LPC 17:1

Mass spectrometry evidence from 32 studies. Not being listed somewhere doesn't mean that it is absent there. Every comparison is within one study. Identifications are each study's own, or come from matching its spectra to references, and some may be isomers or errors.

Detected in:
* blood plasma (Homo sapiens) [7 studies]
* liver (Mus musculus) [4 studies]
* blood plasma (Bos taurus) [3 studies]
* blood serum (Homo sapiens) [3 studies]
* blood plasma (Mus musculus) [3 studies]
* blood serum (Ovis aries) [2 studies]
* blood serum (Bos taurus) [1 study]
* young adult (Caenorhabditis elegans) [1 study]
* blood plasma (Capra hircus) [1 study]
* esophageal squamous cell carcinoma cells (Homo sapiens) [1 study]
* blood serum (Mus musculus) [1 study]
* heart (Mus musculus) [1 study]
* ovary (Mytilus edulis) [1 study]
* testis (Mytilus edulis) [1 study]
* blood serum (Rattus norvegicus) [1 study]
* blood plasma (Sus scrofa) [1 study]
* blood serum (Sus scrofa) [1 study]